Positive-mode metabolites in freshly prepared Huang Suan (rapeseed pods and Allium chrysanthum) at the start of fermentation

Huang Suan is a traditional fermented vegetable from Guizhou, China, made from young rapeseed pods and Allium chrysanthum, with baijiu added, and fermented spontaneously. This sample is the unfermented mix at day 0, profiled by untargeted reversed-phase LC-MS in positive ion mode.

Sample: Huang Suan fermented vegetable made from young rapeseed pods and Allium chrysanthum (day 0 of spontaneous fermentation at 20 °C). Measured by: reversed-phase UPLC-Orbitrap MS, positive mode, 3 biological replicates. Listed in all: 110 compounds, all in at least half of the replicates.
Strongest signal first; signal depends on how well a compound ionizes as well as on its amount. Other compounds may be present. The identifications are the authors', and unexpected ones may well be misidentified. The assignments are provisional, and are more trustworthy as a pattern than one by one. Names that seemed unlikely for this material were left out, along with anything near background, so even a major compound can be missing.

Leucine; Choline; Valine; Tyrosine; Adenosine; Betaine; Sucrose; Proline.
LPC 18:2; Val-Leu; Astragalin; LPC 18:1; S-Methylmethionine; Methionine; Ala-Leu; Arginine.
Val-Val; Ile-Pro; Adenine; Glu-Leu; Glutamic acid; Ile-Ile; Thr-Leu; Pantothenic acid.
Phenethylamine; Glutamine; Lys-Ile; Gly-Leu; Putrescine; Gln-Leu; Ile-Val; GABA.
Lysine; Nicotinic acid; Gly-Phe; Guanine; Ala-Phe; Ile-Glu; Ser-Phe; Kaempferol 3-sophoroside.
Tyr-Leu; Uracil; Thr-Phe; Ser-Ile; Thr-Val; Ile-Thr; Ile-Ala; Glu-Ile.
Gln-Ile; Ser-Val; Leu-Ser; Gly-Ile; Riboflavin; Cytidine; 5'-Methylthioadenosine; Val-Pro.
Guanosine; Sinapic acid; Tyramine; Pyridoxine; Phosphate; Gln-Val; gamma-Glu-Leu; Cytosine.
Ile-Asp; Leu-Trp; Val-Met; Gly-Val; Pheophorbide A; Met-Pro; Ile-Met; Val-Ala.
Ile-Asn; Glu-Tyr; Trp-Leu; Histidine; Thr-Tyr; Thr-Trp; Serine; Tyr-Glu.
Trp-Pro; Tyr-Phe; Kaempferol 3-glucosyl-(1->2)-gentiobioside; Ile-Arg; Ile-Gln; Trp-Ala; Met-Tyr; Sulforaphane.
Trp-Phe; Citrulline; LPC 18:3; LPE 18:3; Ser-Pro; Glu-Val; Ser-Tyr; Tyr-Gly.
Trp-Thr; Ascorbigen; Lys-Ser; Agmatine; Lys-Trp; N2,N2-Dimethylguanosine; Ornithine; Tyr-Thr.
PE 16:0_18:2; Trp-Tyr; Trp-Ser; Kynurenine; Met-Trp; Indolelactic acid.

Free amino acids (leucine, valine, tyrosine), choline and betaine lead the list, and many small dipeptides follow. Plant-specific compounds include the flavonol glycosides astragalin and kaempferol 3-sophoroside, S-methylmethionine, and the glucosinolate breakdown products sulforaphane and ascorbigen.